# Serum lipids in fatal versus asymptomatic COVID-19 in humans

Serum was taken from adults with COVID-19 in Hubei, China, in early 2020. Patients with hypertension, diabetes, heart, lung, kidney or liver disease, cancer and other selected comorbidities were excluded. Those who died after critical illness are compared with infected people who had no fever or respiratory symptoms. Lipids were profiled by untargeted reversed-phase LC-MS in positive ion mode.

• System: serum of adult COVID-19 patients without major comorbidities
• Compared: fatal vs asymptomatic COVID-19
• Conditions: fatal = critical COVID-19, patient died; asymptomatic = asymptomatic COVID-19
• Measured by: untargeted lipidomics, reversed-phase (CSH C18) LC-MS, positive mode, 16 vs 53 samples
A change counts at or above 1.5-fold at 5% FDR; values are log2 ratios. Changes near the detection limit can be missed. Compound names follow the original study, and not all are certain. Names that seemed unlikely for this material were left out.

Of 167 compounds tested, 21 were higher and 29 lower in “fatal” than in “asymptomatic”.

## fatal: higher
Compound,Log2 fold change
Cer 18:1;O2/18:0,+1.7
PE 18:1_20:4,+1.6
PE 16:0_20:4,+1.5
PE 16:0_22:6,+1.5
PC 15:0_16:0,+1.4
Cer 18:1;O2/16:0,+1.3
PE 18:0_20:4,+1.2
Cer 18:1;O2/24:1,+1.1
LPI 18:2,+1.1
LPI 18:0,+1.1
LPI 20:4,+1.1
PC 16:0_16:1,+1.1
PC 15:0_18:1,+1.0
PE P-16:0_18:1,+1.0
Cer 18:1;O2/20:0,+1.0
DG 18:1_18:1,+0.7
PC 16:0_18:1,+0.7
PC 16:0_16:0,+0.7
Cer 18:0;O2/24:1,+0.7
CE 20:5,+0.6
DG 18:1_18:2,+0.6

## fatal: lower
Molecule,Log2 fold change
TG 14:0_14:0_16:0,-3.3
TG 14:0_16:0_16:0,-2.1
TG 14:0_16:0_18:3,-1.6
TG 18:0_18:0_18:1,-1.5
CE 18:0,-1.5
LPC 18:0,-1.4
PE P-16:0/20:4,-1.3
TG 14:0_16:0_18:2,-1.2
PE P-18:0/20:4,-1.2
TG 16:0_16:0_16:1,-1.2
LPC P-16:0,-1.2
PE P-16:0_18:2,-1.2
LPC O-16:0,-1.2
LPC 18:2,-1.1
PE P-18:1_20:4,-1.1
PE P-18:0_20:3,-1.0
LPC 14:0,-1.0
LPC 17:0,-1.0
LPC P-18:0,-0.9
LPC O-18:0,-0.8
LPC 22:5,-0.8
PC O-16:0/18:2,-0.8
LPC 18:3,-0.8
PC O-16:0_20:4,-0.8
LPC 20:4,-0.7
PE P-18:0/18:2,-0.7
LPC 15:0,-0.7
PE P-16:0/22:5,-0.6
LPC 20:2,-0.6

Lysophosphatidylcholines of many chain lengths fall in fatal cases, along with several ether-linked and plasmalogen PE and LPC species. Ceramides and arachidonate- or DHA-containing diacyl PE rise. Patients who died were in intensive care, so differences in nutrition and treatment, as well as disease, may shape these profiles, including the fall in myristate-containing triacylglycerols.